# Root metabolites of wild-type hybrid aspen after a stepwise rise to 300 mM mannitol versus water

Potted wild-type hybrid aspen (Populus tremula × P. tremuloides, clone T89) were watered every 12 h with increasing mannitol until the soil solution reached 300 mM. Controls received water only. Roots were harvested eight hours after dawn, shortly after the target concentration was reached. Mannitol is a sugar alcohol that plants take up poorly, so it imposes osmotic (water-deficit) stress without the ionic toxicity of salt and separates the two components of salt stress.

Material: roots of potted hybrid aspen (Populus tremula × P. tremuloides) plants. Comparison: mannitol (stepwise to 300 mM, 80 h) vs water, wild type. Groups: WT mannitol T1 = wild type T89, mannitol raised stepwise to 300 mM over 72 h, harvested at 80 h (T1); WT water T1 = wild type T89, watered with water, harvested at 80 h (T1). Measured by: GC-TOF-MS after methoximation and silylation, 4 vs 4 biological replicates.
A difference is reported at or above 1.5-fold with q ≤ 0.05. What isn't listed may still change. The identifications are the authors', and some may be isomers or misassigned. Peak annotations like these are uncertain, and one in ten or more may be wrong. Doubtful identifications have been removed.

Of 56 compounds compared, 1 was higher and none lower in “WT mannitol T1” than in “WT water T1”.

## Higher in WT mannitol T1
Mannitol: 36-fold, 4/4 agree.

Mannitol, the osmoticum supplied in the watering solution, rises strongly at this early point. Its rise in root extracts may partly reflect compound held in the root apoplast or on the root surface, not only uptake into cells. The study reports few other metabolite changes by the time full osmotic strength was reached.